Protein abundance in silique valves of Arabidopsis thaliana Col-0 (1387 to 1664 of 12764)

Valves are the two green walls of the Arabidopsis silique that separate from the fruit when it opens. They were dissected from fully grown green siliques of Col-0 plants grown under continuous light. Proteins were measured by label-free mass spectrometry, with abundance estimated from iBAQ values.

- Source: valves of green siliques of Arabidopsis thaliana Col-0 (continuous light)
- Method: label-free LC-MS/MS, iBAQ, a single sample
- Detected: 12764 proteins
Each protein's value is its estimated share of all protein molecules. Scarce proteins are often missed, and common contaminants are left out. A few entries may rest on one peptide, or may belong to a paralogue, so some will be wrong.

Proteasome subunit beta type-3-A (PBC1) [Q9XI05]: 0.012%; 7-hydroxymethyl chlorophyll a reductase, chloroplastic (HCAR) [Q8GS60]: 0.012%; Importin subunit alpha-1 (IMPA1) [Q96321]: 0.012%; AT2G30200: 0.012%; Aldehyde oxidase GLOX (At1g75620) [AT1G75620]: 0.012%; Peptidyl-prolyl cis-trans isomerase Pin1 (PIN1) [Q9SL42]: 0.012%; Probable protein phosphatase 2C 20 (PPC3-1.2) [Q9SIU8]: 0.012%; Transmembrane emp24 domain-containing protein p24beta3 (At3g22845) [Q9LIL4]: 0.012%; Large ribosomal subunit protein uL24c (RPL24) [P92959]: 0.012%; (+)-neomenthol dehydrogenase (SDR1) [Q9M2E2]: 0.012%; Phosphoglycerate mutase-like protein 1 (At5g64460) [Q9FGF0]: 0.012%; Adenylosuccinate synthetase, chloroplastic (PURA) [Q96529]: 0.012%; Cyclase-associated protein 1 (CAP1) [O65902]: 0.012%; ATPase 3, plasma membrane-type (AHA3) [P20431]: 0.012%; T-complex protein 1 subunit theta (CCT8) [Q94K05]: 0.012%; Uracil phosphoribosyltransferase, chloroplastic (UPP) [Q9M336]: 0.012%; At1g07080/F10K1_15 (At1g07080) [AT1G07080]: 0.012%; Initiation factor 4F subunit (DUF1350) (At3g43540) [AT3G43540]: 0.012%; 26S proteasome non-ATPase regulatory subunit 11 homolog (RPN6) [Q9LP45]: 0.012%; L-arabinokinase (ARA1) [O23461]: 0.012%; Probable caffeoyl-CoA O-methyltransferase At4g26220 (At4g26220) [Q9C5D7]: 0.012%; Transketolase-2, chloroplastic (TKL-2) [F4IW47]: 0.012%; Citrate synthase 3, peroxisomal (CSY3) [Q9SJH7]: 0.012%; Ribose-phosphate pyrophosphokinase 4 (PRS4) [Q680A5]: 0.012%.
Pectin acetylesterase 3 (PAE3) [O80731]: 0.012%; (thale cress) hypothetical protein (At5g04830) [AT5G04830]: 0.012%; Protein transport protein SEC13 homolog A (SEC13A) [Q9SRI1]: 0.012%; T-complex protein 1 subunit eta (CCT7) [Q9SF16]: 0.012%; PfkB-like carbohydrate kinase family protein (At4g28706) [AT4G28706]: 0.012%; ATP-dependent Clp protease proteolytic subunit 6, chloroplastic (CLPP6) [Q9SAA2]: 0.012%; Fasciclin-like arabinogalactan protein 12 (FLA12) [Q8LEE9]: 0.012%; (thale cress) hypothetical protein (At2g41380) [AT2G41380]: 0.012%; Alpha-soluble NSF attachment protein 2 (ASNAP2) [Q9SPE6]: 0.012%; Uncharacterized protein (At5g24460) [AT5G24460]: 0.012%; Adenine phosphoribosyltransferase 1, chloroplastic (APT1) [P31166]: 0.012%; Phospho-2-dehydro-3-deoxyheptonate aldolase (At1g22410) [AT1G22410]: 0.012%; Long chain acyl-CoA synthetase 8 (LACS8) [Q9SJD4]: 0.012%; AT1G07750 protein (At1g07750) [AT1G07750]: 0.012%; Probable pectinesterase/pectinesterase inhibitor 61 (PME61) [Q9FK05]: 0.012%; (thale cress) hypothetical protein (At3g11800) [AT3G11800]: 0.012%; 4-coumarate--CoA ligase-like 7 (4CLL7) [Q9M0X9]: 0.012%; V-type proton ATPase subunit E3 (VHA-E3) [P0CAN7]: 0.012%; PGR5-like protein 1A, chloroplastic (PGRL1A) [Q8H112]: 0.012%; Cyclase-like protein 2 (CYCLASE2) [Q94JT5]: 0.012%; Ras-related protein RABG3a (RABG3A) [Q948K8]: 0.012%; APE1 [AT5G38660]: 0.012%; Uricase (At2g26230) [O04420]: 0.012%; SufE-like protein 1, chloroplastic/mitochondrial (SUFE1) [Q84W65]: 0.012%.
Nitrogen regulatory protein P-II homolog (GLB1) [Q9ZST4]: 0.012%; ACD32.1 [AT1G06460]: 0.012%; AT5G03880: 0.012%; NAD(P)-binding Rossmann-fold superfamily protein (At3g20790) [AT3G20790]: 0.012%; Small nuclear ribonucleoprotein SmD3b (SMD3B) [Q9LM92]: 0.012%; Protein BOLA4, chloroplastic/mitochondrial (BOLA4) [Q9LF68]: 0.012%; GDSL esterase/lipase ESM1 (ESM1) [Q9LJG3]: 0.012%; Monodehydroascorbate reductase, chloroplastic/mitochondrial (MDAR5) [P92947]: 0.012%; Protein LPA3 (LPA3) [Q8H0W0]: 0.012%; Aldehyde dehydrogenase family 3 member H1 (ALDH3H1) [Q70DU8]: 0.012%; Lysine--tRNA ligase, cytoplasmic (At3g11710) [Q9ZPI1]: 0.012%; 15-cis-phytoene desaturase, chloroplastic/chromoplastic (PDS) [Q07356]: 0.012%; 4-coumarate--CoA ligase 1 (4CL1) [Q42524]: 0.012%; Beta-amylase 2, chloroplastic (BAM2) [O65258]: 0.012%; Putative lipid-binding protein At4g00165 (At4g00165) [Q8RW93]: 0.012%; Large ribosomal subunit protein uL13y (RPL13AB) [Q9LRX8]: 0.012%; Ras-related protein RABB1b (RABB1B) [Q38922]: 0.012%; UDP-glycosyltransferase 74D1 (UGT74D1) [Q9SKC5]: 0.012%; AT5G08540: 0.012%; Peptidase A1 domain-containing protein (At3g02740) [AT3G02740]: 0.012%; Aspartate--tRNA ligase 2, cytoplasmic (IBI1) [Q9M084]: 0.012%; Probable bifunctional methylthioribulose-1-phosphate dehydratase/enolase-phosphatase E1 (At5g53850) [Q9FN41]: 0.012%; Nudix hydrolase 3 (NUDT3) [Q8L831]: 0.012%; Expansin-A6 (EXPA6) [Q38865]: 0.012%.
Glutamate--glyoxylate aminotransferase 2 (GGAT2) [Q9S7E9]: 0.012%; LysM domain-containing GPI-anchored protein 2 (LYM2) [O23006]: 0.012%; Asparagine--tRNA ligase, cytoplasmic 1 (SYNC1) [Q9SW96]: 0.012%; 4-diphosphocytidyl-2-C-methyl-D-erythritol kinase, chloroplastic (ISPE) [O81014]: 0.012%; Inner membrane localized protein (At1g42960) [AT1G42960]: 0.012%; (thale cress) hypothetical protein (At5g23400) [AT5G23400]: 0.012%; Glucan endo-1,3-beta-glucosidase 4 (At3g13560) [Q94CD8]: 0.012%; Large ribosomal subunit protein uL30x (RPL7C) [P60039]: 0.012%; AT4G10060: 0.012%; Chloroplastic import inner membrane translocase subunit HP30-2 (HP30-2) [Q9FLT9]: 0.012%; Probable peroxygenase 4 (PXG4) [Q9CAB7]: 0.012%; Ketol-acid reductoisomerase, chloroplastic (At3g58610) [Q05758]: 0.012%; Annexin D2 (ANN2) [Q9XEE2]: 0.011%; Zeaxanthin epoxidase, chloroplastic (ZEP) [Q9FGC7]: 0.011%; Large ribosomal subunit protein uL29c (RPL29) [Q9FJP3]: 0.011%; Probable protein phosphatase 2C 39 (At3g15260) [Q9LDA7]: 0.011%; Aquaporin SIP1-1 (SIP1-1) [Q9M8W5]: 0.011%; Cytochrome b5 isoform B (CYTB5-B) [O48845]: 0.011%; Serine/threonine-protein kinase BSK7 (BSK7) [F4I3M3]: 0.011%; Cytosolic sulfotransferase 17 (SOT17) [Q9FZ80]: 0.011%; Ribosomal RNA small subunit methyltransferase G (At2g45990) [AT2G45990]: 0.011%; Uncharacterized protein At3g62360 (At3g62360) [AT3G62360]: 0.011%; AT1G74910: 0.011%; GDSL esterase/lipase At4g26790 (At4g26790) [Q8VY93]: 0.011%.
Glucan endo-1,3-beta-glucosidase 7 (At4g34480) [Q9M069]: 0.011%; Large ribosomal subunit protein cL37 (PSRP5) [Q9LER7]: 0.011%; Heparanase-like protein 1 (At5g07830) [Q9FF10]: 0.011%; AT3G59870: 0.011%; (thale cress) hypothetical protein (At4g24130) [AT4G24130]: 0.011%; External alternative NAD(P)H-ubiquinone oxidoreductase B2, mitochondrial (NDB2) [Q94BV7]: 0.011%; At4g08240 (At4g08240) [AT4G08240]: 0.011%; Methionine aminopeptidase 1B, chloroplastic (MAP1B) [Q9FV52]: 0.011%; Polyadenylate-binding protein RBP45B (RBP45B) [Q9SAB3]: 0.011%; UDP-glycosyltransferase 87A1 (UGT87A1) [O64732]: 0.011%; REF/SRPP-like protein At1g67360 (At1g67360) [Q9FYF7]: 0.011%; GDP-mannose 4,6 dehydratase 2 (MUR1) [P93031]: 0.011%; ATP synthase protein MI25 (ATP4) [Q04613]: 0.011%; Protein COFACTOR ASSEMBLY OF COMPLEX C SUBUNIT B CCB1, chloroplastic (CCB1) [Q9LSE4]: 0.011%; Protein FLOWERING LOCUS T (FT) [Q9SXZ2]: 0.011%; GDSL esterase/lipase At1g54020 (At1g54020) [Q9C5N8]: 0.011%; ATP synthase subunit epsilon, mitochondrial (At1g51650) [Q96253]: 0.011%; Small ribosomal subunit protein eS1z (RPS3AA) [Q9CAV0]: 0.011%; Plant UBX domain-containing protein 4 (PUX4) [Q8RWU7]: 0.011%; Proteasome subunit alpha type-6-A (PAA1) [O81146]: 0.011%; Peptidyl-prolyl cis-trans isomerase FKBP15-2 (FKBP15-2) [Q38936]: 0.011%; Large ribosomal subunit protein eL24y (RPL24B) [P38666]: 0.011%; 26S proteasome regulatory subunit 10B homolog A (RPT4A) [Q9SEI3]: 0.011%; Probable prolyl 4-hydroxylase 4 (P4H4) [Q8LAN3]: 0.011%.
Alanine--tRNA ligase (ALATS) [P36428]: 0.011%; Elongation factor P (EF-P) family protein (At3g08740) [AT3G08740]: 0.011%; 3-deoxy-manno-octulosonate cytidylyltransferase, mitochondrial (KDSB) [Q9C920]: 0.011%; Peptide N-acetyl-beta-D-glucosaminyl asparaginase amidase A N-terminal domain-containing protein (At3g14920) [AT3G14920]: 0.011%; TolB protein-like protein (At4g01870) [AT4G01870]: 0.011%; (thale cress) hypothetical protein (At3g09580) [AT3G09580]: 0.011%; Glycerol kinase (GLPK) [Q9M8L4]: 0.011%; L-galactono-1,4-lactone dehydrogenase, mitochondrial (GLDH) [Q9SU56]: 0.011%; At2g46540/F11C10.23 (At2g46540) [AT2G46540]: 0.011%; Serine/threonine-protein kinase BSK1 (BSK1) [Q944A7]: 0.011%; Putative 4-hydroxy-4-methyl-2-oxoglutarate aldolase 3 (At5g56260) [Q9FH13]: 0.011%; NAD(P)H-quinone oxidoreductase subunit O, chloroplastic (ndhO) [Q9S829]: 0.011%; 12-oxophytodienoate reductase 1 (OPR1) [Q8LAH7]: 0.011%; Transmembrane 9 superfamily member 1 (TMN1) [Q940G0]: 0.011%; E3 ubiquitin-protein ligase (At1g33490) [AT1G33490]: 0.011%; Putative ion channel POLLUX-like 1 (At5g02940) [Q8VZM7]: 0.011%; Subtilisin-like protease SBT4.1 (SBT4.1) [F4IG09]: 0.011%; Isoamylase 3, chloroplastic (ISA3) [Q9M0S5]: 0.011%; DEK domain-containing chromatin-associated protein 3 (DEK3) [Q9SUA1]: 0.011%; Pectin acetylesterase 5 (PAE5) [Q9SR22]: 0.011%; 26S proteasome regulatory subunit 6A homolog B (RPT5B) [O04019]: 0.011%; Dynamin-2B (DRP2B) [Q9LQ55]: 0.011%; Tubulin beta-9 chain (TUBB9) [P29517]: 0.011%; Acetyl-coenzyme A synthetase, chloroplastic/glyoxysomal (ACS) [B9DGD6]: 0.011%.
Phospho-2-dehydro-3-deoxyheptonate aldolase 2, chloroplastic (DHS2) [Q00218]: 0.011%; DUF538 family protein (At3g07470) [AT3G07470]: 0.011%; Protein EXORDIUM (EXO) [Q9ZPE7]: 0.011%; Cellulose synthase-like protein E1 (CSLE1) [Q8VZK9]: 0.011%; Dihydroxy-acid dehydratase, chloroplastic (DHAD) [Q9LIR4]: 0.011%; Ubiquitin receptor RAD23d (RAD23D) [Q84L30]: 0.011%; AT5G36210: 0.011%; AT5g66420/K1F13_7 (At5g66420) [AT5G66420]: 0.011%; Acyl-coenzyme A oxidase 3, peroxisomal (ACX3) [P0CZ23]: 0.011%; Ribonuclease TUDOR 1 (TSN1) [Q8VZG7]: 0.011%; Beta carbonic anhydrase 4 (BCA4) [Q94CE4]: 0.011%; Inhibitor I9 domain-containing protein (At1g71950) [AT1G71950]: 0.011%; ABC transporter C family member 4 (ABCC4) [Q7DM58]: 0.011%; Gamma-glutamylcyclotransferase 2-3 (GGCT2;3) [Q84QC1]: 0.011%; Methyl-CpG-binding domain-containing protein 10 (MBD10) [Q9XI36]: 0.011%; (thale cress) hypothetical protein (At1g21670) [AT1G21670]: 0.011%; Dihomomethionine N-hydroxylase (CYP79F1) [Q949U1]: 0.011%; Plastidal glycolate/glycerate translocator 1, chloroplastic (PLGG1) [Q9FVQ4]: 0.011%; NAD(P)H-quinone oxidoreductase subunit S, chloroplastic (ndhS) [Q9T0A4]: 0.011%; Zinc-binding dehydrogenase family protein (At3g59845) [AT3G59845]: 0.011%; UDP-glycosyltransferase 89A2 (UGT89A2) [Q9LZD8]: 0.011%; Probable hydroxyacylglutathione hydrolase 2, chloroplastic (GLX2-4) [Q8LDW8]: 0.011%; 26S proteasome regulatory subunit 6A homolog A (RPT5A) [Q9SEI2]: 0.011%; Tubulin beta-4 chain (TUBB4) [P24636]: 0.011%.
strictosidine synthase (At1g74010) [AT1G74010]: 0.011%; Diaminopimelate decarboxylase 2, chloroplastic (LYSA2) [Q94A94]: 0.011%; Eukaryotic translation initiation factor 3 subunit B (TIF3B1) [Q9C5Z1]: 0.011%; Thioredoxin-like protein Clot (At5g42850) [Q9FMN4]: 0.011%; Small ribosomal subunit protein uS13c (RPS13) [P42732]: 0.011%; Uncharacterized GPI-anchored protein At3g06035 (At3g06035) [Q84MC0]: 0.011%; Expressed protein (At2g44640) [AT2G44640]: 0.011%; Long chain acyl-CoA synthetase 7, peroxisomal (LACS7) [Q8LKS5]: 0.011%; Electron transporter, putative (DUF179) (At1g33780) [AT1G33780]: 0.011%; Protein CURVATURE THYLAKOID 1C, chloroplastic (CURT1C) [Q9M812]: 0.011%; Transmembrane emp24 domain-containing protein p24beta2 (At3g07680) [Q9S7M9]: 0.011%; Probable NAD(P)H dehydrogenase (quinone) FQR1-like 3 (At5g58800) [Q9LUX9]: 0.011%; Protein ACTIVITY OF BC1 COMPLEX KINASE 3, chloroplastic (ABC1K3) [Q9MA15]: 0.011%; Ribonuclease 2 (RNS2) [P42814]: 0.011%; Beta-galactosidase 9 (BGAL9) [Q9SCV3]: 0.011%; Fe(3+)-Zn(2+) purple acid phosphatase 12 (PAP12) [Q38924]: 0.011%; GDSL esterase/lipase At1g54790 (At1g54790) [Q3ECP6]: 0.011%; Xyloglucan endotransglucosylase/hydrolase protein 19 (XTH19) [Q9M0D1]: 0.011%; 26S proteasome non-ATPase regulatory subunit 8 homolog A (RPN12A) [Q9SGW3]: 0.011%; 12-oxophytodienoate reductase 3 (OPR3) [Q9FUP0]: 0.011%; AT1G29250: 0.011%; Peptidyl-prolyl cis-trans isomerase CYP18-2 (CYP18-2) [Q9SIH1]: 0.011%; Large ribosomal subunit protein eL37x (RPL37C) [Q8LEM8]: 0.011%; Laccase-5 (LAC5) [Q9SIY8]: 0.011%.
(thale cress) hypothetical protein (At4g38690) [AT4G38690]: 0.011%; LOW PSII ACCUMULATION protein (DUF1995) (At5g48790) [AT5G48790]: 0.011%; NADPH:quinone oxidoreductase (NQR) [Q9LK88]: 0.011%; AT1G56050: 0.01%; Adenylate kinase 5, chloroplastic (At5g35170) [Q8VYL1]: 0.01%; Protein TIC 62, chloroplastic (TIC62) [Q8H0U5]: 0.01%; 1,4-alpha-glucan-branching enzyme 2-2, chloroplastic/amyloplastic (SBE2.2) [Q9LZS3]: 0.01%; Probable pectate lyase 20 (At5g48900) [Q93WF1]: 0.01%; Ferric reduction oxidase 7, chloroplastic (FRO7) [Q3KTM0]: 0.01%; WD-40 repeat-containing protein MSI4 (MSI4) [O22607]: 0.01%; Rhodanese-like/PpiC domain-containing protein 12, chloroplastic (At5g19370) [Q93WI0]: 0.01%; FAD/NAD(P)-binding oxidoreductase family protein (At1g57770) [AT1G57770]: 0.01%; Methionine S-methyltransferase (MMT1) [Q9LTB2]: 0.01%; ABC transporter B family member 28 (ABCB28) [Q8LPQ6]: 0.01%; Guanosine deaminase (GSDA) [Q94BU8]: 0.01%; Ketose-bisphosphate aldolase class-II family protein (At1g18270) [AT1G18270]: 0.01%; Tropinone reductase homolog At2g29360 (SDR) [Q9ZW19]: 0.01%; Putative chloroplast RNA binding protein (At2g35410) [AT2G35410]: 0.01%; Protein TIC110, chloroplastic (TIC110) [Q8LPR9]: 0.01%; Coatomer subunit epsilon-1 (At1g30630) [Q9SA78]: 0.01%; 4-hydroxy-3-methylbut-2-en-1-yl diphosphate synthase (ferredoxin), chloroplastic (ISPG) [F4K0E8]: 0.01%; Outer envelope pore protein 24B, chloroplastic (OEP24B) [Q8H0Y1]: 0.01%; Bifunctional monothiol glutaredoxin-S16, chloroplastic (GRXS16) [Q8H7F6]: 0.01%; 1,4-dihydroxy-2-naphthoyl-CoA thioesterase 1 (DHNAT1) [Q9SX65]: 0.01%.
Uroporphyrinogen decarboxylase 2, chloroplastic (HEME2) [O22886]: 0.01%; Sodium/pyruvate cotransporter BASS2, chloroplastic (BASS2) [Q1EBV7]: 0.01%; Large ribosomal subunit protein bL20c (rpl20) [P56794]: 0.01%; Small ribosomal subunit protein bS18c (rps18) [P56807]: 0.01%; Chaperone protein ClpB3, chloroplastic (CLPB3) [Q9LF37]: 0.01%; Cinnamyl alcohol dehydrogenase 4 (CAD4) [P48523]: 0.01%; KDEL-tailed cysteine endopeptidase CEP1 (CEP1) [Q9FGR9]: 0.01%; Embryo-specific protein ATS3A (ATS3A) [Q681K2]: 0.01%; Large ribosomal subunit protein uL10c (RPL10) [Q9FY50]: 0.01%; UDP-sugar pyrophosphorylase (USP) [Q9C5I1]: 0.01%; AT5G54870: 0.01%; Universal stress protein A-like protein (At3g01520) [Q8LGG8]: 0.01%; Organellar oligopeptidase A, chloroplastic/mitochondrial (OOP) [Q94AM1]: 0.01%; At2g31490 (At2g31490) [AT2G31490]: 0.01%; AT4G38350: 0.01%; Probable cytosolic oligopeptidase A (CYOP) [Q949P2]: 0.01%; Protein transport protein SEC23 F (SEC23F) [Q8VXX0]: 0.01%; 14-3-3-like protein GF14 psi (GRF3) [P42644]: 0.01%; Syntaxin-132 (SYP132) [Q8VZU2]: 0.01%; Nucleoside hydrolase 3 (NSH3) [Q8RY23]: 0.01%; CBS domain-containing protein CBSX2, chloroplastic (CBSX2) [Q9C5D0]: 0.01%; Rhodanese-like domain-containing protein 10 (STR10) [Q9SR92]: 0.01%; (thale cress) hypothetical protein (At3g03270) [AT3G03270]: 0.01%; Serine carboxypeptidase-like 42 (SCPL42) [Q9FH05]: 0.01%.
Protein TIC 22, chloroplastic (TIC22) [Q9SZB2]: 0.01%; Small ribosomal subunit protein uS9c (RPS9) [Q9XJ27]: 0.01%; PI-PLC X domain-containing protein At5g67130 (At4g36945) [AT4G36945]: 0.01%; Uncharacterized aarF domain-containing protein kinase At5g05200, chloroplastic (At5g05200) [Q9ASX5]: 0.01%; Ultraviolet-B receptor UVR8 (UVR8) [Q9FN03]: 0.01%; Peptidyl-prolyl cis-trans isomerase CYP26-2, chloroplastic (CYP26-2) [F4HTT6]: 0.01%; NAD-dependent epimerase/dehydratase domain-containing protein (At5g58490) [AT5G58490]: 0.01%; 26S proteasome regulatory subunit 4 homolog A (RPT2A) [Q9SZD4]: 0.01%; Heavy metal-associated isoprenylated plant protein 26 (HIPP26) [Q9SZN7]: 0.01%; Uncharacterized protein At4g14100 (At4g14100) [Q67YC9]: 0.01%; Dicarboxylate transporter 2.1, chloroplastic (DIT2-1) [Q9FMF7]: 0.01%; (thale cress) hypothetical protein (At2g16660) [AT2G16660]: 0.01%; Calvin cycle protein CP12-2, chloroplastic (CP12-2) [Q9LZP9]: 0.01%; Cytochrome P450 98A3 (CYP98A3) [O22203]: 0.01%; soluble epoxide hydrolase (At4g02340) [AT4G02340]: 0.01%; Cysteine synthase, mitochondrial (OASC) [Q43725]: 0.01%; Ubiquitin carboxyl-terminal hydrolase 6 (UBP6) [Q949Y0]: 0.01%; Delta-1-pyrroline-5-carboxylate synthase B (P5CSB) [P54888]: 0.0099%; Heat shock 70 kDa protein 2 (HSP70-2) [P22954]: 0.0099%; Chaperone protein ClpD, chloroplastic (CLPD) [P42762]: 0.0099%; Defensin-like protein 192 (ATTI7) [Q42330]: 0.0099%; AT4g39150/T22F8_50 (At4g39150) [AT4G39150]: 0.0099%; DEAD-box ATP-dependent RNA helicase 38 (RH38) [Q93ZG7]: 0.0099%; Phosphorylase superfamily protein (At4g24350) [AT4G24350]: 0.0099%.
Sm-like protein LSM2 (LSM2) [Q1H595]: 0.0099%; PsbP domain-containing protein 2, chloroplastic (PPD2) [Q8VY52]: 0.0099%; Phosphoethanolamine N-methyltransferase 2 (NMT2) [Q944H0]: 0.0098%; Polyadenylate-binding protein 4 (PAB4) [O22173]: 0.0098%; Large ribosomal subunit protein eL19x (RPL19A) [Q9SRX2]: 0.0098%; Phosphoethanolamine N-methyltransferase 1 (NMT1) [Q9FR44]: 0.0098%; Syntaxin-71 (SYP71) [Q9SF29]: 0.0098%; Threonine synthase 1, chloroplastic (TS1) [Q9S7B5]: 0.0098%; T-complex protein 1 subunit delta (CCT4) [Q9LV21]: 0.0098%; GDSL esterase/lipase At1g28600 (At1g28600) [Q94F40]: 0.0098%; Thylakoid lumenal protein TL20.3, chloroplastic (TL20.3) [Q8H1Q1]: 0.0098%; FT-interacting protein 4 (FTIP4) [Q9C8H3]: 0.0098%; Probable pectate lyase 1 (At1g04680) [Q940Q1]: 0.0098%; Acetylglutamate kinase, chloroplastic (NAGK) [Q9SCL7]: 0.0098%.